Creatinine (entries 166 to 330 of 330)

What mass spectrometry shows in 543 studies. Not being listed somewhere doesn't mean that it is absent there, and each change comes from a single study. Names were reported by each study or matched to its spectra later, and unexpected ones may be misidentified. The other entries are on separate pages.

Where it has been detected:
• nasal mucus (Homo sapiens) | 1 study
• neuroepithelial stem cells (Homo sapiens) | 1 study
• Jurkat cells (Homo sapiens) | 1 study
• MOLT-16 cells (Homo sapiens) | 1 study
• regulatory T cells (Homo sapiens) | 1 study
• ascending aorta (Homo sapiens) | 1 study
• colorectum (Homo sapiens) | 1 study
• OVCAR-8 cells (Homo sapiens) | 1 study
• 786-O cells (Homo sapiens) | 1 study
• follicular fluid (Homo sapiens) | 1 study
• pancreas (Homo sapiens) | 1 study
• Panc 10.05 cells (Homo sapiens) | 1 study
• ISE6 cells (Ixodes scapularis) | 1 study
• ISE6 cells (Ixodes scapularis with Anaplasma phagocytophilum) | 1 study
• ISE6 cells (Ixodes scapularis with Borrelia burgdorferi) | 1 study
• ISE6 cells (Ixodes scapularis with Rickettsia buchneri) | 1 study
• fermented milk (Lactococcus lactis with Bos taurus) | 1 study
• whey (Lactococcus lactis with Bos taurus) | 1 study
• promastigotes (Leishmania lainsoni) | 1 study
• axenic amastigotes (Leishmania lainsoni) | 1 study
• anterior insular cortex (Macaca fascicularis) | 1 study
• parietal cortex (Macaca fascicularis) | 1 study
• primary visual cortex (Macaca fascicularis) | 1 study
• colon (Macaca fascicularis) | 1 study
• blood plasma (Macaca fascicularis with Plasmodium knowlesi) | 1 study
• bone marrow plasma (Macaca fascicularis with Plasmodium knowlesi) | 1 study
• blood plasma (Macaca mulatta with Plasmodium coatneyi) | 1 study
• bone marrow plasma (Macaca mulatta with Plasmodium knowlesi) | 1 study
• cerebrospinal fluid (Macaca mulatta with Plasmodium knowlesi) | 1 study
• feces (Manis javanica with Manis pentadactyla) | 1 study
• intestinal contents (Micropterus salmoides) | 1 study
• chondrocytes (Mus musculus) | 1 study
• duodenal contents (Mus musculus) | 1 study
• jejunal contents (Mus musculus) | 1 study
• ileal contents (Mus musculus) | 1 study
• enthesis interstitial fluid (Mus musculus) | 1 study
• lung (Mus musculus with Aspergillus fumigatus) | 1 study
• hematopoietic stem cells (Mus musculus) | 1 study
• blood (Mus musculus) | 1 study
• testis (Mus musculus) | 1 study
• dorsal skin (Mus musculus) | 1 study
• C2C12 cells (Mus musculus) | 1 study
• oral squamous cell carcinoma (Mus musculus) | 1 study
• heart left ventricle (Mus musculus) | 1 study
• eosinophils (Mus musculus) | 1 study
• feces (Mus musculus with Rhizopus microsporus) | 1 study
• RAW264.7 cells (Mus musculus) | 1 study
• Kupffer cells (Mus musculus) | 1 study
• hepatocellular carcinoma (Mus musculus) | 1 study
• medial prefrontal cortex (Mus musculus) | 1 study
• BV-2 cells (Mus musculus) | 1 study
• tumor-associated macrophages (Mus musculus) | 1 study
• frontal lobe (Mus musculus) | 1 study
• feces (Mus musculus with Limosilactobacillus fermentum) | 1 study
• 4T1 tumor (Mus musculus) | 1 study
• MSIE cells (Mus musculus) | 1 study
• feces (Mus musculus with Saccharomyces boulardii) | 1 study
• MC3T3-E1 cells (Mus musculus) | 1 study
• CD4+ T cells (Mus musculus) | 1 study
• colorectal tumor (Mus musculus) | 1 study
• subcutaneous adipose tissue (Mus musculus) | 1 study
• lung (Mus musculus) | 1 study
• liver tumor (Mus musculus) | 1 study
• colonic contents (Mus musculus) | 1 study
• J2 macrophages (Mus musculus) | 1 study
• J2 macrophages (Mus musculus with Cowpox virus) | 1 study
• gut contents (Mus musculus) | 1 study
• intestinal contents (Mus musculus with Escherichia coli) | 1 study
• epididymal white adipose tissue (Mus musculus) | 1 study
• skeletal muscle (Mus musculus) | 1 study
• visceral white adipose tissue (Mus musculus) | 1 study
• embryonic stem cells (Mus musculus) | 1 study
• prostate (Mus musculus) | 1 study
• fetal serum (Mus musculus) | 1 study
• entorhinal cortex (Mus musculus) | 1 study
• primary visual cortex (Mus musculus) | 1 study
• induced renal tubular epithelial cells (Mus musculus) | 1 study
• mIMCD-3 cells (Mus musculus) | 1 study
• uterus (Mus musculus) | 1 study
• peritoneal macrophages (Mus musculus) | 1 study
• renal cortex (Mus musculus) | 1 study
• renal medulla (Mus musculus) | 1 study
• striatum (Mus musculus) | 1 study
• spleen (Mus musculus) | 1 study
• spleen (Mus musculus with Vibrio parahaemolyticus) | 1 study
• articular cartilage (Mus musculus) | 1 study
• liver (Oncorhynchus mykiss) | 1 study
• blood plasma (Oryctolagus cuniculus) | 1 study
• longissimus dorsi muscle (Oryctolagus cuniculus) | 1 study
• rumen fluid (Ovis aries) | 1 study
• colonic contents (Ovis aries) | 1 study
• feces (Ovis aries) | 1 study
• rumen contents (Ovis aries) | 1 study
• milk (Ovis aries) | 1 study
• feces (Panthera tigris altaica) | 1 study
• cultured cells (Pasteurella multocida) | 1 study
• brain (Rattus norvegicus) | 1 study
• colon (Rattus norvegicus) | 1 study
• esophagus (Rattus norvegicus) | 1 study
• trigeminal nucleus caudalis (Rattus norvegicus) | 1 study
• urine (Rattus norvegicus) | 1 study
• left ventricle (Rattus norvegicus) | 1 study
• NRK-49F cells (Rattus norvegicus) | 1 study
• intestine (Seriola dumerili) | 1 study
• intestinal contents (Siniperca chuatsi) | 1 study
• biceps femoris muscle (Sus scrofa) | 1 study
• Sertoli cells (Sus scrofa) | 1 study
• cervix (Sus scrofa) | 1 study
• endometrium (Sus scrofa) | 1 study
• colon contents (Sus scrofa) | 1 study
• placenta (Sus scrofa) | 1 study
• heart (Sus scrofa) | 1 study
• jejunal contents (Sus scrofa) | 1 study
• feces (Taeniopygia guttata) | 1 study
• feces (Trachemys scripta elegans) | 1 study
• kefir (microbial community with Bos taurus) | 1 study
• supragingival dental plaque (microbial community with Homo sapiens) | 1 study

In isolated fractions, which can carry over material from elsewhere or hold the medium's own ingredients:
• duodenum, mucus (Camelus bactrianus) | 1 study
• jejunum, mucus (Camelus bactrianus) | 1 study
• ileum, mucus (Camelus bactrianus) | 1 study
• cultured cells, culture medium (Enterococcus faecalis) | 1 study
• gastric cancer organoids, culture medium (Homo sapiens) | 1 study
• red blood cells, erythrocytes (Homo sapiens) | 1 study
• hepatocytes, culture medium (Homo sapiens) | 1 study
• cultured cells, culture medium (Klebsiella aerogenes) | 1 study
• cultured cells, culture medium (Lacticaseibacillus rhamnosus) | 1 study
• cultured cells, culture medium (Limosilactobacillus fermentum) | 1 study
• bone marrow, blood plasma (Macaca mulatta with Plasmodium knowlesi) | 1 study
• MSIE cells, culture medium (Mus musculus) | 1 study
• cultured cells, culture medium (Providencia stuartii) | 1 study
• cultured cells, culture medium (Staphylococcus aureus) | 1 study
• cultured cells, culture medium (Trypanosoma congolense) | 1 study
• culture medium (Trypanosoma congolense) | 1 study
• biological soil crust, soil water (microbial community) | 1 study

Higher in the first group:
• blood plasma of adult female C57BL/6 mice | adenine-induced chronic kidney disease (0.2% adenine diet, 6 weeks) vs normal diet | 1.8-fold (n=6)
• blood serum of adults | anemia of chronic renal failure vs healthy controls | 3.8-fold (n=20)
• fasting blood serum from adults | diabetic kidney disease vs controls | 3.6-fold (n=8)
• blood serum of adults | end-stage renal disease vs healthy | 10-fold (n=68)
• cultured bloodstream-form Trypanosoma brucei brucei Lister 427 | S-MGB-234 (0.8 µM, 8 h) vs DMSO vehicle | 2.5-fold (n=4)
• LPS-stimulated bone marrow-derived dendritic cells of mice | creatine supplementation vs none, both LPS-stimulated in dialyzed-serum medium | 61-fold (n=3)
• LB broth culture supernatant for Sphingomonas paucimobilis | Sphingomonas paucimobilis-conditioned vs uninoculated LB medium | 1.7-fold (n=3)
• feces of mice | cefoperazone in drinking water vs clean water | 18-fold (n=5)
• colonic feces of BALB/c recipient mice 14 days after allogeneic transplantation | acute GVHD (bone marrow plus T cells) vs bone marrow only transplant | 3.1-fold (n=6)
• feces of adult C57BL/6J mice | DSS-induced colitis vs untreated control | 5.5-fold (n=8)
• faeces of 8-week-old male C57BL/6 mice | antibiotic cocktail (3 days) vs untreated | 12-fold (n=38)
• colonic and rectal feces of neonatal Wistar rats | sodium butyrate vs saline for 2 weeks, both after hypoxic-ischemic brain damage | 2.1-fold (n=6)
• feces of female C57BL/6J mice | antibiotic treatment vs untreated | 16-fold (n=8)
• liver of male ICR mice | tetracycline vs saline | 2.5-fold (n=7)
• immortalized mouse small intestinal epithelial (MSIE) cells | 2 mM butyrate (2 days) vs untreated | 1.9-fold (n=4)

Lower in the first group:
• axenic amastigotes of Leishmania lainsoni EGFP clone | stationary phase vs exponential phase, axenic amastigotes | 11-fold (n=4)
• axenic amastigotes of Leishmania lainsoni EGFP clone | potassium antimonyl tartrate (48 h) vs untreated exponential phase, axenic amastigotes | 2.1-fold (n=4)
• brain of rats | middle cerebral artery occlusion stroke vs sham surgery | 2.4-fold (n=6)
• human ciPTEC-14.4 conditionally immortalized proximal tubule epithelial cells | serum-free medium (24 h) vs serum-containing medium | 12-fold (n=6)
• conditioned MRS culture medium of Limosilactobacillus fermentum strain M5e grown anaerobically | 6400 µmol/L uric acid (48 h) vs plain MRS medium | 2-fold (n=3)
• heart tissue of mice | cardiovascular-kidney-metabolic syndrome model vs control | 3.1-fold (n=12)
• immortalized mouse J2 macrophages | cowpox virus infection (MOI 0.5, 24 h) vs uninfected | 1.6-fold (n=6)
• kidney of adult male C57BL/6 mice | unilateral ischemia-reperfusion vs sham surgery (day 10) | 4.2-fold (n=4)
• nasal lavage fluid of children | Henoch-Schonlein purpura vs healthy | 1.6-fold (n=20)
• promastigotes of Leishmania lainsoni EGFP clone | potassium antimonyl tartrate (48 h) vs untreated exponential phase, promastigotes | 12-fold (n=3)
• dorsolateral prostate lobes of 24-week-old FVB mice | Hi-MYC vs wild type, both on high-fat diet | 1.9-fold (n=6)
• mouse RAW 264.7 macrophage cells | H. pylori PMSS1 infection vs uninfected | 2.2-fold (n=4)

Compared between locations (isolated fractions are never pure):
• Mus musculus | colonic vs duodenal contents, control mice | 1.7-fold higher (n=6)
• Mus musculus | induced renal tubular epithelial cells vs the embryonic fibroblasts they were reprogrammed from, both untreated | 2.9-fold higher (n=3)
• Mus musculus | induced renal tubular epithelial cells vs mIMCD-3 cells, both untreated | 9.2-fold higher (n=3)
• Mus musculus | renal medulla vs renal cortex, wild type | 2.1-fold higher (n=11)